# Metabolites in spent medium of Leucobacter sp. HA-1 grown with Bacillus sp. HC-1 cell lysate

Leucobacter sp. HA-1 breaks down sulfonamide antibiotics within a sludge-derived consortium, but it needs factors supplied by partner strains to grow in pure culture. In this culture, HA-1 was inoculated into 1/10 LB medium supplemented with a filtered cell lysate of Bacillus sp. HC-1 and grown for 5 days at 30 °C. The cell-free supernatant was then profiled by untargeted LC-MS in negative mode.

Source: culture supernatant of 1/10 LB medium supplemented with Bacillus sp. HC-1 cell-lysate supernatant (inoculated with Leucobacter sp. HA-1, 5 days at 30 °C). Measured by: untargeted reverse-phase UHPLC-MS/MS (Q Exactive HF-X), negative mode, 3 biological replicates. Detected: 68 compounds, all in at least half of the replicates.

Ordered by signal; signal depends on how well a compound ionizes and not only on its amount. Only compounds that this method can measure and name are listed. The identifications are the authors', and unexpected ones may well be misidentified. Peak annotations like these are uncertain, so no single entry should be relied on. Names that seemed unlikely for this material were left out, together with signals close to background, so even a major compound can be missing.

* N-Acetylglutamic acid
* Malic acid
* Asp-Pro
* Glu-Val
* Citric acid
* Glutamic acid
* Tryptophan
* Gluconic acid
* Succinic acid
* Indole-3-acetic acid
* Hypoxanthine
* Phenyllactic acid
* Pantothenic acid
* Deoxyguanosine
* Deoxyinosine
* Val-Glu
* Isocitric acid
* Glycerol 3-phosphate
* N-Acetylleucine
* N-Acetyllysine
* Fumaric acid
* Pro-Gln
* Trp-Ala
* gamma-Glu-Leu
* Tyr-Pro
* 2-Isopropylmalic acid
* 3-Methyl-2-oxobutanoic acid
* N2-Acetylornithine
* N-Acetylphenylalanine
* Aspartic acid
* Asparagine
* UDP
* UDP-N-acetylglucosamine
* N6-Acetyllysine
* N-Acetylmethionine
* Leu-Ser
* Glutaric acid
* Cyclo(Pro-Tyr)
* Asp-Met
* Deoxyuridine
* Asn-Val
* 2-Hydroxyglutaric acid
* Glu-Pro
* GDP
* Indolelactic acid
* Met-Ala
* dTMP
* Ala-Trp
* Gly-Trp
* Leu-Lys
* Thr-Trp
* dAMP
* Ala-Leu
* Thr-Leu
* Tyr-Asn
* Asn-Phe
* Trp-Ser
* Asn-Leu
* Asn-Pro
* 4-Hydroxyphenylacetic acid
* Phe-Lys
* Asn-Met
* Ile-Phe
* Ala-Thr
* Gly-Val
* Tyr-Gly
* Phe-Gly
* Leu-Leu

Organic acids lead the list, with malate, citrate and succinate among the most intense signals alongside N-acetylglutamate and short peptides. 3-Methyl-2-oxobutanoate and 2-isopropylmalate, intermediates of valine and leucine biosynthesis, appear in the upper half. The supernatant reflects both what the cells took up and what they released.